## Metabolite levels along the mouse intestine with and without chronic alcohol

Adult male C57BL/6 mice drank 30% alcohol from their bottles for 8 weeks, and control mice drank none. Luminal contents were then scraped from the duodenum, jejunum, ileum and colon. The contents were profiled by untargeted reverse-phase LC-MS in positive ion mode. Chronic alcohol intake induces bone loss in this model and alters the gut microbiota differently in each segment.

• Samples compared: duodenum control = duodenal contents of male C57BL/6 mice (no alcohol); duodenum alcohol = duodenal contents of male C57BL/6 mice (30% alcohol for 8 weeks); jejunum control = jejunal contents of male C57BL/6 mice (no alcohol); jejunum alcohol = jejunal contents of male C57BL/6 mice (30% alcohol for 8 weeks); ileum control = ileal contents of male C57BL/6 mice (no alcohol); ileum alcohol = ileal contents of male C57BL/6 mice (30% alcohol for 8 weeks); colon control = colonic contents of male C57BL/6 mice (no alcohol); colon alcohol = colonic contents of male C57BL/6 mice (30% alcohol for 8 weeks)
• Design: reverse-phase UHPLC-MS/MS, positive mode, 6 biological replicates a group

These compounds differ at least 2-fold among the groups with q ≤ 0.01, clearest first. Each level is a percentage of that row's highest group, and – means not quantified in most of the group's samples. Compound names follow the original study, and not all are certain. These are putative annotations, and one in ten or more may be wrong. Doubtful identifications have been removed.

Compound	duodenum control	duodenum alcohol	jejunum control	jejunum alcohol	ileum control	ileum alcohol	colon control	colon alcohol
LPE 18:2	41	100	16	92	14	12	1	4
Cys-Gly	100	4	42	1	6	2	7	3
N-Acetylaspartic acid	12	4	12	5	27	11	100	44
LPC 18:2	32	100	19	67	16	20	<1	3
Adenosine	8	3	8	3	21	7	100	61
LPC 20:5	10	100	7	41	10	9	3	1
LPC O-18:1	2	3	<1	2	4	1	10	100
LPC 18:3	35	100	20	46	19	20	7	2
Indole-3-acetic acid	4	2	4	3	14	6	100	34
gamma-Glu-Cys	100	11	82	5	16	2	8	2
Asparagine	86	57	91	83	79	100	4	2
Hypotaurine	14	6	6	2	14	2	100	38
Kynurenic acid	4	3	3	3	12	5	100	78
N-Acetylcadaverine	3	2	5	2	11	3	100	11
5-Hydroxyindoleacetic acid	3	3	3	3	9	5	100	72
Hypoxanthine	26	5	20	4	36	4	100	100
S-Adenosylhomocysteine	100	15	44	5	11	3	6	6
Serotonin	60	8	16	5	13	7	100	14
dAMP	38	7	88	100	5	4	6	8
Nicotinic acid	16	2	27	9	42	22	100	61
Indole	6	5	7	5	17	8	100	15
Adenine	22	14	36	16	50	11	100	32
7-Methylguanine	23	7	30	12	86	36	100	38
Arginine	66	62	72	79	45	100	10	11
Inosine	62	21	64	5	46	6	100	92
LPE 16:0	30	100	10	67	39	62	3	20
Pro-Hyp	13	5	21	14	100	55	19	7
dCMP	14	13	59	100	13	13	12	11
Thymine	57	15	57	43	36	6	100	40
LPC 20:4	16	100	9	62	26	19	10	8
Carnosine	49	74	67	100	15	40	10	7
LPC 22:5	13	100	7	43	35	32	17	26
Tyr-Ala	51	100	70	72	24	26	11	6
Urocanic acid	11	11	13	26	46	29	76	100
N8-Acetylspermidine	11	7	14	11	15	14	100	36
Saccharopine	12	11	21	14	38	36	100	36
LPE 17:0	18	47	6	100	24	57	10	10
LPE 22:5	30	100	9	84	27	31	18	42
LPC 22:4	15	100	6	54	57	89	27	63
Methylmalonic acid	29	12	23	11	27	15	100	49
Glucose 1-phosphate	9	7	9	7	9	9	24	100
CAR 3:0	18	9	14	5	45	8	100	47
S-Adenosylmethionine	100	42	85	35	47	15	12	8
CMP	100	31	51	17	10	4	38	95
Phenylacetylglycine	39	9	16	11	47	20	100	65
Ornithine	97	92	100	77	45	37	21	22
Uracil	40	60	26	23	29	19	100	87
Phytosphingosine	22	31	18	20	43	39	100	89
GABA	49	23	43	28	61	40	100	68
LPE 20:4	32	100	11	76	48	41	13	13
Gly-Tyr	95	72	100	66	9	16	16	8
Asp-Phe	73	100	57	97	24	32	11	19
LPE 22:6	39	100	21	86	41	14	15	31
N-Acetylornithine	100	60	81	44	9	12	19	10
Ala-Gln	100	68	99	48	15	14	14	8
LPC 20:3	12	100	9	42	33	42	29	17
Dihydrouracil	46	25	39	31	60	44	100	61
Lysine	55	57	52	64	44	100	17	15
N-Acetyltryptophan	32	16	36	16	100	30	94	81
N1-Methyl-4-pyridone-3-carboxamide	38	14	27	16	45	20	100	34
Gly-Phe	100	59	86	49	19	15	23	19
Pyridoxal	31	32	30	26	53	30	100	87
LPC 22:6	34	100	20	58	59	23	33	25
SM 34:1;O2	16	21	25	23	18	43	35	100
Cholesterol	15	100	17	23	84	44	60	25
Glucose 6-phosphate	8	20	7	9	10	5	21	100
gamma-Glu-Glu	46	41	50	40	100	70	34	18
MG 18:0	31	13	26	48	100	69	43	27
N-Acetylglucosamine	27	19	23	25	31	22	100	61
Valine	81	66	92	74	75	100	32	33
Methylimidazoleacetic acid	15	16	15	14	23	29	100	81
SPB 16:1;O2	38	41	26	25	59	41	100	96
Carnitine	55	28	38	25	46	28	100	87
LPE 16:1	55	98	29	78	52	100	7	12
Tyrosine	84	85	100	61	59	78	27	32
Creatinine	49	37	44	35	69	35	100	67
Cystathionine	20	42	20	23	19	26	69	100
N6,N6,N6-Trimethyllysine	49	48	64	63	68	100	27	18
Thiamine	35	30	32	29	57	33	94	100
Nicotinamide	29	28	26	27	50	39	100	95
Threonine	77	66	91	83	75	100	36	35
Dihydrothymine	68	22	51	30	72	28	100	47
Riboflavin	49	26	28	28	43	20	100	85
Acetylglycine	38	32	39	39	59	58	100	68
Genistin	14	16	15	15	100	34	19	13
4-Guanidinobutanoic acid	100	40	42	30	41	27	29	17
1-Methyladenosine	50	29	50	16	41	20	100	60
Ala-Ala	100	76	99	46	34	19	24	17
Trigonelline	78	53	41	36	39	23	100	83
Choline	52	37	41	36	61	38	100	82
Guanidoacetic acid	47	78	21	39	39	22	100	58
Histamine	64	32	90	37	71	47	100	27
Creatine	68	35	40	31	47	24	100	83
Biliverdin	20	70	26	54	19	100	61	50
Methionine	89	76	100	85	69	97	37	37
Tyr-Tyr	100	94	100	57	37	50	50	20
Glutamine	88	73	78	88	63	100	37	41
PE 18:2_18:2	57	54	25	46	61	50	77	100
Cytidine	29	47	31	23	45	71	100	46
CAR 6:0	20	43	22	33	32	39	100	79
PE O-18:2_22:6	39	47	22	39	66	54	62	100
Aspartic acid	56	34	74	57	100	88	60	49
Phenylalanine	82	67	100	71	77	86	42	45
Cyclo(Pro-Tyr)	33	33	35	30	34	32	100	65
Proline	86	71	100	75	83	98	50	45
Isoleucine	88	58	100	71	78	91	59	43

Lysophospholipids such as LPE 18:2 and LPC 18:2 peak in duodenal and jejunal contents of alcohol-fed mice. Glutathione-related peptides (gamma-Glu-Cys, Cys-Gly) are highest in the control duodenum and jejunum. Microbial tryptophan and amine products such as indole, indole-3-acetic acid and N-acetylcadaverine peak in control colonic contents and are much lower in the colon of alcohol-fed mice.